# Metabolite profiles of whole grains from brown, black and red Asian rice (Oryza sativa) varieties

Unmilled grains of many Asian rice varieties, grouped by pericarp colour as brown (non-pigmented), black or red, were ground, freeze-dried and profiled by untargeted liquid chromatography–mass spectrometry. Black pericarp colour comes mainly from anthocyanins such as cyanidin glycosides, and red colour from proanthocyanidins, which are polymers of flavan-3-ols like catechin. Most varieties were grown at one site in the Philippines; a few were grown in Saudi Arabia or Indonesia.

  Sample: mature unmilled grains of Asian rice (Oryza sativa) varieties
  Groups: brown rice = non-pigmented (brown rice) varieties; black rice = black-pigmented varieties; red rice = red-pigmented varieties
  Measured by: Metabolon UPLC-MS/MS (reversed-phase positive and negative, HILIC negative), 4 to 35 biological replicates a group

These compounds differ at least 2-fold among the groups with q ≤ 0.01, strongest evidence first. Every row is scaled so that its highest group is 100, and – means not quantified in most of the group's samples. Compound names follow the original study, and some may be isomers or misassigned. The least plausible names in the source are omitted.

| molecule | brown rice | black rice | red rice |
| --- | --- | --- | --- |
| 2,4,6-Trihydroxybenzoic acid | <1 | 100 | 4 |
| Protocatechuic acid | <1 | 100 | 24 |
| Taxifolin | <1 | 100 | 17 |
| Eriodictyol | <1 | 100 | 2 |
| Vanillic acid | 5 | 100 | 2 |
| Catechin | <1 | <1 | 100 |
| Isocitric lactone | 1 | 100 | 2 |
| 2-Hydroxyeicosanoic acid (tentative) | 42 | 100 | 2 |
| 2-Hydroxybehenic acid | 70 | 100 | 2 |
| MGMG 18:2 (tentative) | 100 | 83 | 1 |
| MG 18:2 | 80 | 100 | 2 |
| FA 20:1 | 71 | 100 | 3 |
| LPG 18:0 | 53 | 100 | 2 |
| MG 18:1 | 89 | 100 | 4 |
| MG 14:0 | 100 | 89 | 2 |
| LPC 16:0 (tentative) | 97 | 100 | 2 |
| Carotene diol | 5 | 100 | 15 |
| Oleic acid or Vaccenic acid | 62 | 100 | 6 |
| MG 16:0 | 61 | 100 | 6 |
| Glucose | 30 | 100 | 21 |
| DGMG 18:2 (tentative) | 100 | 27 | 3 |
| Chrysoeriol | 17 | 100 | 9 |
| 2-Hydroxystearic acid | 48 | 100 | 10 |
| 2-Hydroxypalmitic acid | 61 | 100 | 15 |
| Desaminotyrosine | 15 | 100 | 28 |
| DGMG 16:0 (tentative) | 100 | 55 | 6 |
| Pheophytin a | 7 | 100 | 9 |
| Acetylcholine | 6 | 100 | 9 |
| 5'-Deoxy-5'-(methylsulfinyl)adenosine | 15 | 100 | 27 |
| Tyramine | 13 | 100 | 18 |
| Feruloylquinic acid | 7 | 100 | 21 |
| Pheophorbide A | 12 | 100 | 13 |
| LPI 18:1 | 100 | 20 | 6 |
| Riboflavin | 27 | 100 | 48 |
| Trehalose | 19 | 100 | 22 |
| 3-Hydroxyoctanoic acid | 23 | 100 | 19 |
| Palmitic acid | 71 | 100 | 26 |
| Arachidic acid | 60 | 100 | 22 |
| Phosphocholine | 15 | 100 | 22 |
| Azelaic acid | 18 | 100 | 18 |
| LPI 16:0 | 100 | 19 | 7 |
| 3-Hydroxyhexanoic acid | 21 | 100 | 26 |
| Spermidine | 11 | 38 | 100 |
| Thiamine | 100 | 60 | 25 |
| Behenic acid (tentative) | 77 | 100 | 11 |
| 13-HODE or 9-HODE | 33 | 100 | 17 |
| 2'-O-Methyladenosine | 42 | 100 | 35 |
| Glutathione | 11 | 100 | 93 |
| AMP | 7 | 100 | 79 |
| 2-Hydroxycaproic acid | 38 | 100 | 27 |
| Caproic acid | 31 | 100 | 23 |
| Linoleic acid | 100 | 86 | 26 |
| LPE 18:2 (tentative) | 100 | 22 | 66 |
| Tryptamine | 19 | 100 | 19 |
| Caffeic acid | 13 | 100 | 92 |
| Sebacic acid | 29 | 100 | 28 |
| Phytosphingosine | 42 | 100 | 45 |
| LPC 18:3 (tentative) | 100 | 20 | 60 |
| Quinic acid | 30 | 100 | 26 |
| Kynurenine | 100 | 22 | 26 |
| Choline | 43 | 100 | 36 |
| Sinapic acid | 27 | 100 | 52 |
| 4-Hydroxyphenyllactic acid | 21 | 100 | 32 |
| Myristic acid | 85 | 100 | 36 |
| Carnitine | 57 | 27 | 100 |
| LPI 18:2 (tentative) | 100 | 29 | 21 |
| Octadecenedioic acid | 49 | 100 | 23 |
| MGDG 16:0_18:2 (tentative) | 28 | 100 | 37 |
| 9,10-DiHOME | 45 | 100 | 28 |
| LPE 18:0 | 32 | 100 | 48 |
| 12,13-DiHOME | 44 | 100 | 27 |
| 2-Keto-gluconic acid | 13 | 100 | 19 |
| N-Acetylhistidine | 8 | 100 | 98 |
| Agmatine | 100 | 9 | 8 |
| Deoxycytidine | 40 | 100 | 45 |
| Arabitol or Xylitol | 58 | 100 | 31 |
| LPG 18:3 (tentative) | 100 | 23 | 35 |
| Suberic acid | 39 | 100 | 44 |
| Glutamine | 14 | 100 | 44 |
| LPC 18:2 | 100 | 36 | 66 |
| Cer 18:1;O2/16:0 | 35 | 100 | 40 |
| Kynurenic acid | 100 | 36 | 82 |
| Stachydrine | 100 | 93 | 37 |
| Sphinganine | 30 | 100 | 63 |
| 4-Methyl-5-thiazoleethanol | 64 | 20 | 100 |
| Dimethylglycine | 28 | 100 | 72 |
| Pyridoxine | 25 | 100 | 60 |
| Linoleoyl ethanolamide | 100 | 75 | 41 |
| 1-Methyladenosine | 40 | 100 | 48 |
| 3-Hydroxyisovaleric acid | 35 | 100 | 33 |
| Cer 18:0;O2/16:0 | 27 | 100 | 67 |
| Nicotinamide | 26 | 100 | 90 |
| Uridine | 100 | 45 | 42 |
| N-Acetylcadaverine | 40 | 100 | 36 |
| Tartronic acid | 41 | 100 | 63 |
| Deoxyadenosine | 25 | 100 | 78 |
| Pterin | 100 | 36 | 74 |
| 2-Hydroxyadipic acid | 35 | 100 | 92 |
| 5-Methylthioribose (tentative) | 41 | 100 | 51 |
| FA 18:3 | 100 | 72 | 41 |
| Putrescine | 100 | 27 | 32 |
| 5'-Methylthioadenosine | 34 | 100 | 46 |
| N6-Methyllysine | 100 | 35 | 27 |
| MGMG 18:3 (tentative) | 100 | 48 | 38 |
| Phosphate | 37 | 100 | 46 |
| Cysteic acid | 100 | 56 | 42 |
| Gentisic acid 5-glucoside | 40 | 100 | 53 |
| LPC 16:1 (tentative) | 100 | 40 | 55 |
| Ribose | 39 | 100 | 65 |
| N-Monomethylarginine | 100 | 40 | 55 |
| Syringaldehyde | 100 | 51 | 38 |
| ADMA or SDMA | 100 | 37 | 66 |
| N-Acetylarginine | 100 | 37 | 53 |
| N6,N6,N6-Trimethyllysine | 100 | 57 | 39 |
| N-Acetylglutamine | 46 | 100 | 79 |
| MGDG 16:0_18:3 (tentative) | 35 | 100 | 64 |
| Orotic acid | 56 | 43 | 100 |

Catechin peaks in red rice. Taxifolin, eriodictyol, protocatechuic acid and 2,4,6-trihydroxybenzoic acid peak in black rice; the last two are known breakdown products of cyanidin-type anthocyanins. Monoacylglycerols and long-chain free and 2-hydroxy fatty acids are much lower in red rice than in black or brown rice, and growing site was not identical for all varieties.